## Small molecules in bovine rumen fluid after 24 h in vitro fermentation (positive-mode LC-MS)

Rumen contents from Simmental crossbred cattle were strained and incubated anaerobically at 39 °C for 24 h with a buffered medium, a total mixed ration and added urea, in a batch rumen simulation. This is the control culture, which received none of the β-adrenergic receptor modulator lubabegron fumarate that was tested in other bottles. Material from replicate bottles and days was pooled before extraction, and metabolites were profiled by untargeted reversed-phase LC-MS/MS in positive ion mode.

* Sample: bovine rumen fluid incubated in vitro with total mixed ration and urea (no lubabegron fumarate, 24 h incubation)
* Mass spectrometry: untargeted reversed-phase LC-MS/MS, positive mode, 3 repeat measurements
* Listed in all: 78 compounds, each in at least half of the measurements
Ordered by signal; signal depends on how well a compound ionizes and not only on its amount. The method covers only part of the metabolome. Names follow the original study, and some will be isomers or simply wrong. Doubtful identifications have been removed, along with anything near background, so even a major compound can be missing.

* Choline
* Isoleucine
* Phenylalanine
* Tyramine
* 5-Aminopentanoic acid
* Tyrosine
* Tryptamine
* Leu-Pro
* Cyclo(Pro-Pro)
* N-Acetylcadaverine
* Pantothenic acid
* Cyclo(Leu-Pro)
* Methionine
* Tryptophan
* FA 18:3
* Hypoxanthine
* Indole-3-propionic acid
* Thymine
* AMP
* Lysine
* Ile-Ala
* Cyclo(Ala-Pro)
* Histamine
* Glucosamine
* Inosine
* Deoxyadenosine
* Gly-Leu
* N-Acetylgalactosamine
* Adenosine
* Gly-Ile
* FA 18:2
* Ala-Pro
* N-Acetyllysine
* Gly-Phe
* Indole-3-acetic acid
* Pro-Pro
* Glu-Pro
* Nicotinic acid
* GMP
* Thiamine
* N-Acetylmuramic acid
* Val-Val
* Ile-Asp
* Ferulic acid
* Glu-Ile
* Val-Pro
* Asp-Ile
* Ser-Ile
* Ala-Leu
* Ala-Val
* Phe-Pro
* Leu-Gly
* Guanosine
* Pro-Val
* Glu-Leu
* Glu-Val
* Gly-Val
* Ser-Val
* Gly-Tyr
* N-Acetylglutamic acid
* Asn-Leu
* Asp-Val
* Ile-Ile
* Riboflavin
* Adenine
* Val-Leu
* Ser-Phe
* Ile-Glu
* Thr-Leu
* Glu-Phe
* Ile-Phe
* Ala-Phe
* Asp-Phe
* Asn-Phe
* Ile-Val
* Glutamic acid
* Ornithine
* N-Acetylputrescine

Protein breakdown products dominate. Free amino acids appear alongside many dipeptides and cyclic dipeptides such as cyclo(Pro-Pro) and cyclo(Leu-Pro), and decarboxylation or catabolic products of amino acids (tyramine, tryptamine, 5-aminopentanoic acid, N-acetylcadaverine) are among the most intense signals. The culture contains feed, medium and microbial material together, so a given compound may come from the diet rather than from microbial metabolism. The three replicates are aliquots of a single pooled sample, so they reflect analytical rather than biological variation.